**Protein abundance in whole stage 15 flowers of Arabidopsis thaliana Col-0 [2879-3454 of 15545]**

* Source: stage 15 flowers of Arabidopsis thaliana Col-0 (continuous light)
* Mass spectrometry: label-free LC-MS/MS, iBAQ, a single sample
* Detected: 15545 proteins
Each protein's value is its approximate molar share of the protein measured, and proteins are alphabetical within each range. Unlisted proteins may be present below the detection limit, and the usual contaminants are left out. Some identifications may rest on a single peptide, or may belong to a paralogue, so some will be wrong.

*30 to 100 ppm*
* 2ODDC23.1 Homoarginine-6-hydroxylase 2-ODD-C23.1
* AAPT2 Choline/ethanolaminephosphotransferase 2
* AATP2 ADP,ATP carrier protein 2, chloroplastic
* ABA2 Xanthoxin dehydrogenase
* ABC1 Protein ABC transporter 1, mitochondrial
* ABCB25 ABC transporter B family member 25, mitochondrial
* ABCC9 ABC transporter C family member 9
* ABCG11 ABC transporter G family member 11
* ABCI20 ABC transporter I family member 20
* ABCI8 Iron-sulfur cluster assembly SufBD family protein ABCI8, chloroplastic
* ACX1.2 Putative peroxisomal acyl-coenzyme A oxidase 1.2
* AGD9 Probable ADP-ribosylation factor GTPase-activating protein AGD9
* AGM1 Arabinogalactan O-methyltransferase 1
* AHA9 ATPase 9, plasma membrane-type
* AHASS2 Acetolactate synthase small subunit 2, chloroplastic
* AIH Agmatine deiminase
* AL7 PHD finger protein ALFIN-LIKE 7
* ALAAT2 Alanine aminotransferase 2, mitochondrial
* ALT3 Acyl-acyl carrier protein thioesterase ATL3, chloroplastic
* AMC9 Metacaspase-9
* AOC3 Allene oxide cyclase 3, chloroplastic
* AP17 AP-2 complex subunit sigma
* APK1 Adenylyl-sulfate kinase 1, chloroplastic
* APL3 Glucose-1-phosphate adenylyltransferase large subunit 3, chloroplastic
* ARAC1 Rac-like GTP-binding protein ARAC1
* ASN1 Asparagine synthetase [glutamine-hydrolyzing] 1
* ASN3 Asparagine synthetase [glutamine-hydrolyzing] 3
* At1g01080 RNA-binding (RRM/RBD/RNP motifs) family protein
* At1g01630 Putative polyphosphoinositide binding protein
* At1g02080 Uncharacterized protein At1g02080
* At1g03350 BSD domain-containing protein
* At1g04290 (thale cress) hypothetical protein
* At1g05150 Uncharacterized TPR repeat-containing protein At1g05150
* At1g05720 Selenoprotein F
* At1g05835 Uncharacterized protein At1g05835
* At1g09150 (thale cress) hypothetical protein
* At1g10580 Pre-mRNA-processing factor 17
* At1g10640 Polygalacturonase
* At1g14060 (thale cress) hypothetical protein
* At1g14210 Uncharacterized protein
* At1g15030 T15D22.8
* At1g16740 50S ribosomal protein L20
* At1g16860 Uncharacterized membrane protein At1g16860
* At1g16870 Small ribosomal subunit protein mS29
* AT1G19140
* At1g21065 Uncharacterized protein At1g21065
* At1g21630 Calcium-binding EF hand family protein
* At1g21770 Acyl-CoA N-acyltransferases (NAT) superfamily protein
* At1g23100 Protein groES
* At1g23750 F5O8.30 protein
* At1g27190 Probable inactive receptor kinase At1g27190
* At1g28350 Tyrosine--tRNA ligase 2, cytoplasmic
* At1g28580 GDSL esterase/lipase At1g28580
* At1g30470 SIT4 phosphatase-associated family protein
* At1g31160 HINT 2
* At1g31550 GDSL esterase/lipase At1g31550
* At1g32410 Vacuolar protein sorting-associated protein 55 homolog
* At1g32780 Alcohol dehydrogenase-like 3
* At1g33680 KH domain-containing protein
* At1g36730 Probable eukaryotic translation initiation factor 5-1
* At1g44820 At1g44820
* At1g45221 (thale cress) hypothetical protein
* At1g47470 ECA1 gametogenesis family protein (DUF784)
* At1g51160 Trafficking protein particle complex subunit
* At1g53760 (thale cress) hypothetical protein
* At1g55090 Glutamine-dependent NAD(+) synthetase
* At1g55265 Uncharacterized protein
* AT1G56050
* At1g61900 Uncharacterized GPI-anchored protein At1g61900
* At1g64880 S5 DRBM domain-containing protein
* At1g65010 Putative WEB family protein At1g65010, chloroplastic
* At1g65020 At1g65020
* At1g66530 Arginine--tRNA ligase, cytoplasmic
* At1g67360 REF/SRPP-like protein At1g67360
* At1g69030 BSD domain-containing protein
* At1g69250 Uncharacterized protein
* At1g72880 AT1G72880 protein
* At1g75170 Sec14p-like phosphatidylinositol transfer family protein
* At1g75510 At1g75700
* At1g77060 Carboxyvinyl-carboxyphosphonate phosphorylmutase, chloroplastic
* At1g77540 Acetyltransferase At1g77540
* At1g78490 CYP708A3
* At2g01630 Glucan endo-1,3-beta-glucosidase 3
* At2g03820 60S ribosomal export protein NMD3
* At2g04570 GDSL esterase/lipase At2g04570
* At2g16930 50S ribosomal protein L27
* At2g18510 Splicing factor 3B subunit 4
* At2g20930 AT2G20930 protein
* At2g20940 DUF1279 domain-containing protein
* At2g22795 Uncharacterized protein
* At2g23900 Putative polygalacturonase
* At2g24280 Alpha/beta-Hydrolases superfamily protein
* At2g24440 (thale cress) hypothetical protein
* At2g25890 Oleosin
* At2g25950 PITH domain protein (DUF1000)
* At2g32580 Transmembrane protein, putative (DUF1068)
* At2g33255 Haloacid dehalogenase-like hydrolase domain-containing protein At2g33255
* At2g33840 Tyrosine--tRNA ligase 1, cytoplasmic
* At2g34160 Uncharacterized protein At2g34160
* At2g34970 Translation initiation factor eIF2B subunit epsilon
* At2g35450 Uncharacterized protein At2g35450
* At2g36290 Alpha/beta-Hydrolases superfamily protein
* At2g36835 (thale cress) hypothetical protein
* At2g37500 Arginine biosynthesis bifunctional protein ArgJ, chloroplastic
* At2g37690 phosphoribosylaminoimidazole carboxylase
* At2g38710 Uncharacterized protein At2g38710
* AT2G40316
* At2g40600 Appr-1-p processing enzyme family protein
* At2g42690 Phospholipase A1-IIdelta
* At2g43780 At2g43780/F18O19.11
* At2g47850 Zinc finger CCCH domain-containing protein 32
* AT2G47960
* At3g01850 Ribulose-phosphate 3-epimerase
* At3g02740 Peptidase A1 domain-containing protein
* At3g03150 (thale cress) hypothetical protein
* At3g04780 PITH domain-containing protein At3g04780
* At3g04830 ER membrane protein complex subunit 2
* At3g05280 Protein YIP
* At3g07300 Translation initiation factor eIF2B subunit beta
* At3g07460 Transmembrane protein
* At3g07565 Myb-like domain-containing protein
* At3g07640 (thale cress) hypothetical protein
* At3g08780 AT3g08780/F17O14_25
* At3g15980 Coatomer subunit beta'-3
* At3g18580 (thale cress) hypothetical protein
* At3g18790 (thale cress) hypothetical protein
* At3g19990 Uncharacterized protein At3g19990
* At3g21400 Dynein beta chain, ciliary protein
* At3g22220 HAT transposon superfamily
* At3g22290 Endoplasmic reticulum vesicle transporter protein
* At3g23325 Uncharacterized protein At3g23325
* At3g23620 Ribosome production factor 2 homolog
* AT3G23700
* At3g26380 Alpha-galactosidase
* At3g27230 At3g27230
* At3g27500 Cysteine/Histidine-rich C1 domain family protein
* At3g28820 Mediator of RNA polymerase II transcription subunit-like protein, putative (DUF1216)
* At3g30841 Metalloenzyme domain-containing protein
* At3g32930 6,7-dimethyl-8-ribityllumazine synthase
* At3g43540 Initiation factor 4F subunit (DUF1350)
* At3g45310 Thiol protease aleurain-like
* At3g45770 Enoyl-[acyl-carrier-protein] reductase, mitochondrial
* At3g46220 E3 UFM1-protein ligase 1 homolog
* At3g47560 Alpha/beta-Hydrolases superfamily protein
* At3g48410 Alpha/beta-Hydrolases superfamily protein
* At3g50280 Uncharacterized acetyltransferase At3g50280
* At3g50520 Phosphoglycerate mutase-like protein 4
* AT3G50590
* At3g52610 GATA zinc finger protein
* At3g53180 Nodulin / glutamate-ammonia ligase-like protein
* At3g54440 beta-galactosidase
* At3g59455 Bifunctional inhibitor/lipid-transfer protein/seed storage 2S albumin superfamily protein
* AT3G59870
* AT3G61980
* At3g62110 AT3g62110
* At4g02360 T14P8.17
* At4g03020 Transducin family protein
* At4g03120 U1 small nuclear ribonucleoprotein C
* At4g08310 AT4G08310 protein
* At4g08350 Putative transcription elongation factor SPT5 homolog 1
* At4g12980 Cytochrome b561 and DOMON domain-containing protein At4g12980
* At4g14360 Probable methyltransferase PMT3
* AT4G15020
* At4g15770 At4g15770
* At4g16180 Uncharacterized protein
* At4g16800 Probable enoyl-CoA hydratase 2, mitochondrial
* At4g17085 Membrane lipoprotein
* At4g19150 Ankyrin repeat family protein
* At4g19880 Uncharacterized protein At4g19880
* AT4G22720
* AT4G23820
* At4g26210 Copia-like retroelement pol polyprotein
* At4g26620 Sucrase-like protein
* At4g29360 Glucan endo-1,3-beta-glucosidase 12
* At4g29670 Thioredoxin-like 2-2, chloroplastic
* At4g30310 FGGY carbohydrate kinase domain-containing protein
* At4g31530 NAD(P)-binding domain-containing protein
* At4g31810 Small ribosomal subunit protein mS47
* At4g32605 AT4G32605 protein
* At4g32930 Uncharacterized protein
* At4g33400 Dem-like protein
* At4g34920 Phosphatidylinositol-specific phospholipase C X domain-containing protein
* At4g35360 Pantothenate kinase
* At4g35785 RNA-binding (RRM/RBD/RNP motifs) family protein
* At4g37660 AT4g37660/F19F18_150
* At4g38690 (thale cress) hypothetical protein
* At5g01210 AT5g01210/F7J8_190
* At5g02890 HXXXD-type acyl-transferase family protein
* At5g03610 GDSL esterase/lipase At5g03610
* At5g06110 Cell division related protein-like
* At5g09620 Octicosapeptide/Phox/Bem1p family protein
* At5g11340 Acyl-CoA N-acyltransferases (NAT) superfamily protein
* At5g11680 Classical AGP protein
* At5g11890 EMB3135
* At5g12410 THUMP domain-containing protein
* At5g14540 AT5G14540 protein
* At5g15640 Mitochondrial substrate carrier family protein
* At5g16040 At5g16040
* At5g16400 Thioredoxin F2, chloroplastic
* AT5G16550
* At5g17010 D-xylose-proton symporter-like 2
* AT5G17440
* At5g19240 Uncharacterized GPI-anchored protein At5g19240
* At5g20660 Zn-dependent exopeptidases superfamily protein
* AT5G22460
* At5g23400 (thale cress) hypothetical protein
* At5g23575 Uncharacterized protein At5g23575
* At5g24940 Probable protein phosphatase 2C 71
* At5g25940 Nodulin-like protein
* At5g27450 Mevalonate kinase
* At5g27670 Probable histone H2A.5
* At5g34885 Inhibitor/lipid-transfer protein/seed storage 2S albumin superfamily protein (DUF784)
* At5g34940 Heparanase-like protein 3
* At5g35170 Adenylate kinase 5, chloroplastic
* At5g38980 At5g38980
* At5g40080 Uncharacterized protein
* At5g40190 RNA ligase/cyclic nucleotide phosphodiesterase family protein
* At5g40450 Uncharacterized protein At5g40450
* At5g42220 AT5g42220/K5J14_2
* At5g42765 Uncharacterized protein
* At5g45960 GDSL esterase/lipase At5g45960
* At5g48605 Defensin-like protein 220
* AT5G51400
* At5g56260 Putative 4-hydroxy-4-methyl-2-oxoglutarate aldolase 3
* At5g57120 Srp40 C-terminal domain-containing protein
* At5g57700 Sialidase domain-containing protein
* AT5G57860
* At5g58110 AT5g58110/k21l19_90
* At5g61970 Signal recognition particle subunit SRP68
* At5g62290 Chloride conductance regulatory protein ICln
* At5g64130 (thale cress) hypothetical protein
* At5g64430 At5g64430
* AT5G64670
* AT5G66860
* At5g67130 PI-PLC X domain-containing protein At5g67130
* ATG8A Autophagy-related protein 8a
* ATHX Thioredoxin X, chloroplastic
* ATJ2 Chaperone protein dnaJ 2
* ATS3A Embryo-specific protein ATS3A
* ATS3B Embryo-specific protein ATS3B
* ATTI1 Defensin-like protein 195
* BAG4 BAG family molecular chaperone regulator 4
* BGAL11 Beta-galactosidase 11
* BGAL9 Beta-galactosidase 9
* BHLH81 Transcription factor bHLH81
* BIG3 Brefeldin A-inhibited guanine nucleotide-exchange protein 3
* BIO2 Biotin synthase, mitochondrial
* BRO1 Vacuolar-sorting protein BRO1
* BSK5 Serine/threonine-protein kinase BSK5
* BSL1 Serine/threonine-protein phosphatase BSL1
* CALS9 Callose synthase 9
* CAND7 Protein CANDIDATE G-PROTEIN COUPLED RECEPTOR 7
* CAR10 Protein C2-DOMAIN ABA-RELATED 10
* CAR8 Protein C2-DOMAIN ABA-RELATED 8
* CBSCBS2 SNF1-related protein kinase regulatory subunit gamma-1-like
* CBSX2 CBS domain-containing protein CBSX2, chloroplastic
* CCB1 Protein COFACTOR ASSEMBLY OF COMPLEX C SUBUNIT B CCB1, chloroplastic
* CCS Copper chaperone for superoxide dismutase, chloroplastic/cytosolic
* CDKA-1 Cyclin-dependent kinase A-1
* CEL2 Endoglucanase 1
* CENH3 Histone H3-like centromeric protein CENH3
* CHLH Magnesium-chelatase subunit ChlH, chloroplastic
* CHMP1B ESCRT-related protein CHMP1B
* CKS2 Cyclin-dependent kinases regulatory subunit 2
* CLPP3 ATP-dependent Clp protease proteolytic subunit 3, chloroplastic
* CLPR1 ATP-dependent Clp protease proteolytic subunit-related protein 1, chloroplastic
* CLPX3 CLP protease regulatory subunit CLPX3, mitochondrial
* CML14 Probable calcium-binding protein CML14
* COV1 Protein CONTINUOUS VASCULAR RING 1
* COX1 Cytochrome c oxidase subunit 1
* COX6B-3 Cytochrome c oxidase subunit 6b-3
* CPK5 Calcium-dependent protein kinase 5
* CSLG2 Cellulose synthase-like protein G2
* CSN1 COP9 signalosome complex subunit 1
* CSN4 COP9 signalosome complex subunit 4
* CSN6A COP9 signalosome complex subunit 6a
* CUL1 Cullin-1
* CXE7 Probable carboxylesterase 7
* CYP21-1 Peptidyl-prolyl cis-trans isomerase CYP21-1
* CYP28 Peptidyl-prolyl cis-trans isomerase CYP28, chloroplastic
* CYP76C1 Cytochrome P450 76C1
* CYTC-2 Cytochrome c-2
* DAPB2 4-hydroxy-tetrahydrodipicolinate reductase 2, chloroplastic
* DCI1 Delta(3,5)-Delta(2,4)-dienoyl-CoA isomerase, peroxisomal
* DEK1 DEK domain-containing chromatin-associated protein 1
* DGAT2 Diacylglycerol O-acyltransferase 2
* DGK3 Diacylglycerol kinase 3
* DGK5 Diacylglycerol kinase 5
* DRMH1 Dormancy-associated protein homolog 1
* DRP3A Dynamin-related protein 3A
* E1-BETA-2 Pyruvate dehydrogenase E1 component subunit beta-3, chloroplastic
* ECA2 Calcium-transporting ATPase 2, endoplasmic reticulum-type
* ECI2 Enoyl-CoA delta isomerase 2, peroxisomal
* EIF(ISO)4G2 Eukaryotic translation initiation factor isoform 4G-2
* EIF2A Eukaryotic translation initiation factor 2 subunit alpha
* emb2742
* EMB2768 Tyrosine--tRNA ligase, chloroplastic/mitochondrial
* ENODL5 Early nodulin-like protein 5
* ERF1-1 Eukaryotic peptide chain release factor subunit 1-1
* EXL2 Protein EXORDIUM-like 2
* EXPA15 Expansin-A15
* EXPA24 Expansin-A24
* EXPA8 Expansin-A8
* FAP3 Fatty-acid-binding protein 3, chloroplastic
* FATA Oleoyl-acyl carrier protein thioesterase 1, chloroplastic
* FATA2 Oleoyl-acyl carrier protein thioesterase 2, chloroplastic
* FER Receptor-like protein kinase FERONIA
* FHY Bifunctional riboflavin kinase/FMN phosphatase
* FIP37 FKBP12-interacting protein of 37 kDa
* FIS1B Mitochondrial fission 1 protein B
* FKBP13 Peptidyl-prolyl cis-trans isomerase FKBP13, chloroplastic
* FKBP16-4 Peptidyl-prolyl cis-trans isomerase FKBP16-4, chloroplastic
* FKBP53 Peptidyl-prolyl cis-trans isomerase FKBP53
* FLA13 Fasciclin-like arabinogalactan protein 13
* FOLD1 Bifunctional protein FolD 1, mitochondrial
* FPGS1 Folylpolyglutamate synthase
* FT Protein FLOWERING LOCUS T
* FTSH11 ATP-dependent zinc metalloprotease FTSH 11, chloroplastic/mitochondrial
* FTSH8 ATP-dependent zinc metalloprotease FTSH 8, chloroplastic
* FUC95A Alpha-L-fucosidase 2
* G6PD5 Glucose-6-phosphate 1-dehydrogenase 5, cytoplasmic
* GAE1 UDP-glucuronate 4-epimerase 1
* GAE6 UDP-glucuronate 4-epimerase 6
* GATB Glutamyl-tRNA(Gln) amidotransferase subunit B, chloroplastic/mitochondrial
* GAUT9 Probable galacturonosyltransferase 9
* GB210 Nuclear pore complex protein GP210
* GC1 Epimerase family protein SDR39U1 homolog, chloroplastic
* GCD1 Small ribosomal subunit protein mS75
* GDPDL1 Glycerophosphodiester phosphodiesterase GDPDL1
* GER1 GDP-L-fucose synthase 1
* GER2 Putative GDP-L-fucose synthase 2
* GET3B ATPase GET3B
* GGP3 Gamma-glutamyl peptidase 3
* GGT3 Glutathione hydrolase 3
* GID8 Protein GID8 homolog
* GIP1 GBF-interacting protein 1
* GPP2 (DL)-glycerol-3-phosphatase 2
* GPX8 Probable glutathione peroxidase 8
* GRXC5 Glutaredoxin-C5, chloroplastic
* GSL-OH Probable 2-oxoacid dependent dioxygenase
* GSNAP Gamma-soluble NSF attachment protein
* GYRBM DNA gyrase subunit B, mitochondrial
* HCF164 Thioredoxin-like protein HCF164, chloroplastic
* HDA15 Histone deacetylase 15
* HDA19 Histone deacetylase 19
* HDT4 Histone deacetylase HDT4
* HGO Homogentisate 1,2-dioxygenase
* HIPP39 Heavy metal-associated isoprenylated plant protein 39
* HISN1A ATP phosphoribosyltransferase 1, chloroplastic
* HOS15 WD40 repeat-containing protein HOS15
* HPCA1 Leucine-rich repeat receptor protein kinase HPCA1
* HPR3 Glyoxylate/hydroxypyruvate reductase HPR3
* HRD3A ERAD-associated E3 ubiquitin-protein ligase component HRD3A
* HSP70-16 Heat shock 70 kDa protein 16
* HSP90-3 Heat shock protein 90-3
* HTD1 Protein HEAT STRESS TOLERANT DWD 1
* ICDH Peroxisomal isocitrate dehydrogenase [NADP]
* IDH3 Isocitrate dehydrogenase [NAD] regulatory subunit 3, mitochondrial
* IGPS Indole-3-glycerol phosphate synthase, chloroplastic
* ILA Protein ILITYHIA
* IMPA6 Importin subunit alpha-6
* IPMS1 2-isopropylmalate synthase 1, chloroplastic
* IQD31 Protein IQ-DOMAIN 31
* ITPK4 Inositol 1,3,4-trisphosphate 5/6-kinase 4
* KAT1 3-ketoacyl-CoA thiolase 1, peroxisomal
* KDSA2 2-dehydro-3-deoxyphosphooctonate aldolase 2
* KEA2 K(+) efflux antiporter 2, chloroplastic
* KOR Endoglucanase 25
* LCR1 Defensin-like protein 147
* LCR11 Putative defensin-like protein 152
* LGALDH L-galactose dehydrogenase
* LIP2 Octanoyltransferase LIP2, mitochondrial
* LLP Lectin-like protein
* LPAT2 1-acyl-sn-glycerol-3-phosphate acyltransferase 2
* LRS1
* LRX7 Leucine-rich repeat extensin-like protein 7
* LSM8 Sm-like protein LSM8
* LTPG13 Non-specific lipid transfer protein GPI-anchored 13
* LTPG21 Non-specific lipid transfer protein GPI-anchored 21
* LUH Transcriptional corepressor LEUNIG_HOMOLOG
* LYM3 LysM domain-containing GPI-anchored protein 3
* MBF1B Multiprotein-bridging factor 1b
* MCM2 DNA replication licensing factor MCM2
* MFDX2 Adrenodoxin-like protein 2, mitochondrial
* MORF5 Multiple organellar RNA editing factor 5, chloroplastic/mitochondrial
* MPK3 Mitogen-activated protein kinase 3
* MPK4 Mitogen-activated protein kinase 4
* MRS2-11 Magnesium transporter MRS2-11, chloroplastic
* MSR2 Protein MANNAN SYNTHESIS-RELATED 2
* MTP1 Metal tolerance protein 1
* MTX1 Mitochondrial outer membrane import complex protein METAXIN
* MUB3 Membrane-anchored ubiquitin-fold protein 3
* NANMT1 Nicotinate N-methyltransferase 1
* NAPRT1 Nicotinate phosphoribosyltransferase 1
* NCA1 Protein NCA1
* NCER2 Neutral ceramidase 2
* NFYB2 Nuclear transcription factor Y subunit B-2
* NHL1 NDR1/HIN1-like protein 1
* NHL10 NDR1/HIN1-like protein 10
* NIT4 Bifunctional nitrilase/nitrile hydratase NIT4
* NLP2 Deaminated glutathione amidase, chloroplastic/cytosolic
* NPF8.3 Protein NRT1/ PTR FAMILY 8.3
* NRP2 NAP1-related protein 2
* NRPB1 DNA-directed RNA polymerase II subunit RPB1
* NRPB9B DNA-directed RNA polymerases II, IV and V subunit 9B
* NSN1 Guanine nucleotide-binding protein-like NSN1
* NSP4 Thiohydroximate-O-sulfate sulfur/sulfate-lyase (nitrile-forming) NSP4
* NUA Nuclear-pore anchor
* NUDT1 Nudix hydrolase 1
* NUDT19 Nudix hydrolase 19, chloroplastic
* NUP155 Nuclear pore complex protein NUP155
* OBAP2B Oil body-associated protein 2B
* OEP64 Outer envelope protein 64, chloroplastic
* OEP7 Outer envelope membrane protein 7
* OEP80 Outer envelope protein 80, chloroplastic
* ORLIKE Protein ORANGE-LIKE, chloroplastic
* OS9 Protein OS-9 homolog
* OVA5 Lysine--tRNA ligase, chloroplastic/mitochondrial
* PAB3 Polyadenylate-binding protein 3
* PABN2 Polyadenylate-binding protein 2
* PAE2 Proteasome subunit alpha type-5-B
* PAP12 Fe(3+)-Zn(2+) purple acid phosphatase 12
* PAP21 Purple acid phosphatase 21
* PATL5 Patellin-5
* PBE2 Proteasome subunit beta type-5-B
* PCNA2 Proliferating cell nuclear antigen 2
* PDK [Pyruvate dehydrogenase (acetyl-transferring)] kinase, mitochondrial
* PDR2 Probable manganese-transporting ATPase PDR2
* PDS 15-cis-phytoene desaturase, chloroplastic/chromoplastic
* PDX2 Probable pyridoxal 5'-phosphate synthase subunit PDX2
* PEPR1 Leucine-rich repeat receptor-like protein kinase PEPR1
* PER2
* PERK1 Proline-rich receptor-like protein kinase PERK1
* PEX14 Peroxisomal membrane protein PEX14
* PGR5 Protein PROTON GRADIENT REGULATION 5, chloroplastic
* PH1 Pleckstrin homology domain-containing protein 1
* PIMT1 Protein-L-isoaspartate O-methyltransferase 1
* PIP Proline iminopeptidase
* PIP2-5 Probable aquaporin PIP2-5
* PME1 Pectinesterase 1
* PME28 Putative pectinesterase/pectinesterase inhibitor 28
* PME58 Probable pectinesterase/pectinesterase inhibitor 58
* PMEI1 Pectinesterase inhibitor 1
* PP2AA3 Serine/threonine-protein phosphatase 2A 65 kDa regulatory subunit A gamma isoform
* PPC4 Phosphoenolpyruvate carboxylase 4
* PPC4-2 Probable protein phosphatase 2C 21
* PPD3 PsbP domain-containing protein 3, chloroplastic
* PPD4 PsbP domain-containing protein 4, chloroplastic
* PPD5 PsbP domain-containing protein 5, chloroplastic
* PRMT10 Protein arginine N-methyltransferase PRMT10
* PRP31 U4/U6 small nuclear ribonucleoprotein Prp31 homolog
* PSD3 Phosphatidylserine decarboxylase proenzyme 3
* PSP Phosphoserine phosphatase, chloroplastic
* PTI12 PTI1-like tyrosine-protein kinase 2
* PUB1 Probable ubiquitin conjugation factor E4
* PUX5 Plant UBX domain-containing protein 5
* PUX8 Plant UBX domain-containing protein 8
* PYD2 Dihydropyrimidinase
* PYM Partner of Y14 and mago
* QQT2 GPN-loop GTPase QQT2
* RABA1A Ras-related protein RABA1a
* RABA1B Ras-related protein RABA1b
* RABA2A Ras-related protein RABA2a
* RABA4A Ras-related protein RABA4a
* RABG3E Ras-related protein RABG3e
* RAD23A Probable ubiquitin receptor RAD23a
* RAD23B Ubiquitin receptor RAD23b
* RANGAP2 RAN GTPase-activating protein 2
* RAR1 Cysteine and histidine-rich domain-containing protein RAR1
* RBG4 Glycine-rich RNA-binding protein 4, mitochondrial
* RER2 Protein RETICULATA-RELATED 2, chloroplastic
* RFS6 Probable galactinol--sucrose galactosyltransferase 6
* RH20 DEAD-box ATP-dependent RNA helicase 20
* RH37 DEAD-box ATP-dependent RNA helicase 37
* RH53 DEAD-box ATP-dependent RNA helicase 53, mitochondrial
* RNP1 Heterogeneous nuclear ribonucleoprotein 1
* ROH1A Protein ROH1A
* RPL18AC Large ribosomal subunit protein eL20x
* RPL18AD Large ribosomal subunit protein eL20w
* RPL21M Large ribosomal subunit protein bL21m
* rpl22 Large ribosomal subunit protein uL22c
* rpl23-A Large ribosomal subunit protein uL23cz/uL23cy
* RPL35D Large ribosomal subunit protein uL29w
* RPL7A Large ribosomal subunit protein uL30z
* RPN13 26S proteasome regulatory subunit RPN13
* RPN1B 26S proteasome non-ATPase regulatory subunit 2 homolog B
* rpoA DNA-directed RNA polymerase subunit alpha
* RPP0C Large ribosomal subunit protein uL10x
* RPS15D Small ribosomal subunit protein uS19x
* RPS16-2 Small ribosomal subunit protein bS16m/bS16c
* RPS9M Small ribosomal subunit protein uS9m
* RRA3 Arabinosyltransferase RRA3
* RRP41L Exosome complex component RRP41-like
* RTNLB5 Reticulon-like protein B5
* SAE1B-2
* SAL3 Probable 3'(2'),5'-bisphosphate nucleotidase 3
* SBE2.1 1,4-alpha-glucan-branching enzyme 2-1, chloroplastic/amyloplastic
* SBT1.5 Subtilisin-like protease SBT1.5
* SBT2.6 Subtilisin-like protease SBT2.6
* SCL30 Serine/arginine-rich SC35-like splicing factor SCL30
* SCPL47 Serine carboxypeptidase-like 47
* SCPL50 Serine carboxypeptidase-like 50
* SCRL20 Putative defensin-like protein 236
* SDC Serine decarboxylase
* SDH2-2 Succinate dehydrogenase [ubiquinone] iron-sulfur subunit 2, mitochondrial
* SDHAF2 Succinate dehydrogenase assembly factor 2, mitochondrial
* SEC23D Protein transport protein SEC23 D
* SEC23E Protein transport protein SEC23 E
* SEC24C Protein transport protein SEC24 C
* SECA1 Protein translocase subunit SECA1, chloroplastic
* SEP1 Developmental protein SEPALLATA 1
* SH3P2 SH3 domain-containing protein 2
* SIP1-1 Aquaporin SIP1-1
* SKS1 Monocopper oxidase-like protein SKS1
* SMC1 Structural maintenance of chromosomes protein 1
* SMD3A Small nuclear ribonucleoprotein SmD3a
* SNF4 Sucrose nonfermenting 4-like protein
* SNX1 Sorting nexin 1
* SNX2A Sorting nexin 2A
* SOUL-1
* SPH5 S-protein homolog 5
* SPL3 Squamosa promoter-binding-like protein 3
* SR45 Serine/arginine-rich splicing factor SR45
* SRK2G Serine/threonine-protein kinase SRK2G
* SSL7 Protein STRICTOSIDINE SYNTHASE-LIKE 7
* STP1 Sugar transport protein 1
* STP4 Sugar transport protein 4
* STR16 Thiosulfate sulfurtransferase 16, chloroplastic
* STR18 Thiosulfate sulfurtransferase 18
* SUC2 Sucrose transport protein SUC2
* SUN1 SUN domain-containing protein 1
* SUN2 SUN domain-containing protein 2
* SYNO Asparagine--tRNA ligase, chloroplastic/mitochondrial
* SYP71 Syntaxin-71
* TAF15B Transcription initiation factor TFIID subunit 15b
* TDX TPR repeat-containing thioredoxin TDX
* TET7 Tetraspanin-7
* THA2 Probable low-specificity L-threonine aldolase 2
* THY-1 Bifunctional dihydrofolate reductase-thymidylate synthase 1
* TIC100 Protein TIC 100
* TIC22L Protein TIC 22-like, chloroplastic
* TIC62 Protein TIC 62, chloroplastic
* TIM22-2 Chloroplastic import inner membrane translocase subunit TIM22-2
* TIP41L TIP41-like protein
* TOL2 TOM1-like protein 2
* TPK1 Thiamine pyrophosphokinase 1
* TPR3
* TPR4
* TPR4 Topless-related protein 4
* TPS1 Alpha,alpha-trehalose-phosphate synthase [UDP-forming] 1
* TRM112A Multifunctional methyltransferase subunit TRM112 homolog A
* TRM82
* TRM9 tRNA (carboxymethyluridine(34)-5-O)-methyltransferase
* TRN1 Transportin-1
* TTG1 Protein TRANSPARENT TESTA GLABRA 1
* TUBB8 Tubulin beta-8 chain
* U1A U1 small nuclear ribonucleoprotein A
* U2B'' U2 small nuclear ribonucleoprotein B''
* UBC28 Ubiquitin-conjugating enzyme E2 28
* UFD1
* UGD1 UDP-glucose 6-dehydrogenase 1
* UGE3 Bifunctional UDP-glucose 4-epimerase and UDP-xylose 4-epimerase 3
* UGT86A2 UDP-glycosyltransferase 86A2
* UGT89B1 Flavonol 3-O-glucosyltransferase UGT89B1
* UGT92A1 UDP-glycosyltransferase 92A1
* UKL2 Uridine/cytidine kinase UKL1, chloroplastic
* UXS5 UDP-glucuronic acid decarboxylase 5
* VDE1 Violaxanthin de-epoxidase, chloroplastic
* VHA-c''1 V-type proton ATPase subunit c''1
* VHA-G2 V-type proton ATPase subunit G2
* VIPP1 Membrane-associated protein VIPP1, chloroplastic
* WDL5 Protein WVD2-like 5
* WHY2 Single-stranded DNA-binding protein WHY2, mitochondrial
* WLIM2B LIM domain-containing protein WLIM2b
* XCP2 Cysteine protease XCP2
* XPO1 Protein EXPORTIN 1A